Lipid mediators in human platelet pellets after collagen-related peptide stimulation

Washed platelets from healthy human donors were stimulated for 5 min with 1 µg/ml collagen-related peptide (CRP) or left unstimulated, and the pelleted cells were analysed by targeted LC-MRM for oxidized fatty acid mediators. Collagen-related peptide is a synthetic agonist of the platelet collagen receptor GPVI. It triggers phospholipase activation and arachidonic acid release, not to be confused with C-reactive protein.

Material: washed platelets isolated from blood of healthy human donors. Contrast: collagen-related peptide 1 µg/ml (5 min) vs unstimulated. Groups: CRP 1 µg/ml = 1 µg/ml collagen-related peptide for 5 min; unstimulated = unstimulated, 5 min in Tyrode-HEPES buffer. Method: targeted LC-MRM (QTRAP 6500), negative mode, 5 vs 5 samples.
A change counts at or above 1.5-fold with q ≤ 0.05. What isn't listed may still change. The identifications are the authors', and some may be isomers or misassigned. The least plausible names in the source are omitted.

Of 8 compounds tested, 2 were higher and none lower in “CRP 1 µg/ml” than in “unstimulated”.

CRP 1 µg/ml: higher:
- 12-HHTrE  17-fold, q=0.0002
- TXB2  7.1-fold, q=0.0008

Both increased mediators, 12-HHTrE and TXB2, are products of the cyclooxygenase-1 and thromboxane synthase pathway, the main route by which activated platelets make thromboxane A2. This comparison covers only the cell pellet, so mediators released into the surrounding buffer are not fully represented.